Metabolites detected in rat esophageal tissue by positive-mode LC-MS

Male rats were either sham-operated or given a surgical model of reflux esophagitis, and some of the model rats were treated for four weeks with a low or high dose of Shunwei Jiangni Decoction, a herbal formula from traditional Chinese medicine. Esophageal tissue from all groups was extracted and analysed by untargeted reverse-phase liquid chromatography–mass spectrometry in positive ion mode. The list gives the metabolites identified across all animals together.

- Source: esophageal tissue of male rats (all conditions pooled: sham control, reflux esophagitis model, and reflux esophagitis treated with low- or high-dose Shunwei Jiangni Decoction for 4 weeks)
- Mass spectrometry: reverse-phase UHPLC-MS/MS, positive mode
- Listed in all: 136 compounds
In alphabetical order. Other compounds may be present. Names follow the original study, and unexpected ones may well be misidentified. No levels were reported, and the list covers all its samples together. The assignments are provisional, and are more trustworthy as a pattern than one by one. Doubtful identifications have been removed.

- 1-Methyl-4-imidazoleacetic acid
- 1-Methylnicotinamide
- 12,13-DiHOME
- 2-Aminobutyric acid
- 3-Methylhistidine
- 3-Phosphoglyceric acid
- 5'-Methylthioadenosine
- Acetoacetic acid
- Acetylcholine
- Adenosine
- ADP-ribose
- Ala-Pro
- Ala-Ser
- Ala-Tyr
- Alanine
- Anserine
- Arg-Leu
- Asn-Ile
- Aspartic acid
- ATP
- Betaine
- CAR 10:0
- CAR 12:0
- CAR 14:0
- CAR 14:1
- CAR 16:1
- CAR 18:1
- CAR 18:2
- CAR 2:0
- CAR 3:0
- CAR 4:0
- CAR 5:0
- CAR 6:0
- CAR 8:0
- Carnitine
- Choline
- Citrulline
- CMP
- Creatinine
- Cysteine
- Cytosine
- Dimethylarginine
- Ergothioneine
- FAD
- GABA
- gamma-Glu-Leu
- Gln-Phe
- Glu-Ile
- Glu-Phe
- Gly-Leu
- Gly-Pro
- Gly-Tyr
- Glycerol
- Glycerophosphocholine
- GMP
- His-Leu
- Histamine
- Ile-Ala
- Ile-Lys
- Ile-Ser
- Indolelactic acid
- Inosine
- Isoleucine
- Kynurenine
- Leu-Ala
- Leu-Gln
- Leu-Gly
- Leu-Leu
- Leu-Phe
- Leu-Pro
- Leu-Ser
- Leu-Val
- LPC 14:0
- LPC 15:0
- LPC 16:1
- LPC 18:0
- LPC 18:1
- LPC 18:3
- LPC 20:3
- LPC 20:4
- LPC 22:4
- LPC O-18:0
- LPC P-16:0
- LPE 18:2
- LPE P-16:0
- Lys-Gly
- Lys-Trp
- Lys-Val
- Methionine
- Methionine sulfoxide
- MG 16:0
- MG 18:0
- MG 18:1
- N-Acetyllysine
- Nicotinamide
- Nicotinic acid
- Pantothenic acid
- PC 16:0_16:0
- PC 16:0_18:1
- PC 16:0_22:6
- PC 18:0_18:2
- PC 18:0_22:6
- PC 18:1_18:1
- PC 18:2_18:2
- Phe-Gly
- Phe-Pro
- Phenylalanine
- Phosphate
- Phosphocholine
- Pipecolic acid
- Pro-Asn
- Pro-Gly
- Pro-Ile
- Pro-Tyr
- PS 16:0_18:1
- Pyroglutamic acid
- Riboflavin
- Ser-Leu
- Ser-Phe
- Serotonin
- SM 18:1;O2/24:1
- Spermidine
- Sphinganine
- Sulfate
- Taurochenodeoxycholic acid
- Thr-Leu
- Thr-Phe
- Trimethyllysine
- Tryptophan
- Tyr-Leu
- Uracil
- Ureidopropionic acid
- Val-Leu
- Val-Lys
- Val-Pro
- Xanthurenic acid

Positive mode captures a near-complete series of acylcarnitines from acetyl- to long-chain species, alongside free carnitine. It also picks up many dipeptides and a broad set of choline-containing lysophospholipids and phosphatidylcholines. Amine signalling molecules such as histamine, serotonin and acetylcholine were also detected in the tissue.